**Vanillylmandelic acid**

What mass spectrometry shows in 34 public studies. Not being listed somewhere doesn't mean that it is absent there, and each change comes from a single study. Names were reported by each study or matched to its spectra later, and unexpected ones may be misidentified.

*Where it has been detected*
blood plasma (Homo sapiens) [14 studies]
urine (Homo sapiens) [8 studies]
blood serum (Homo sapiens) [8 studies]
blood serum (Sus scrofa) [2 studies]
meconium (Homo sapiens) [1 study]
feces (Homo sapiens) [1 study]
saliva (Homo sapiens) [1 study]
feces (Taeniopygia guttata) [1 study]

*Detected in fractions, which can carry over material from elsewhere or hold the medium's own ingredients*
urine, extracellular vesicles (Homo sapiens) [1 study]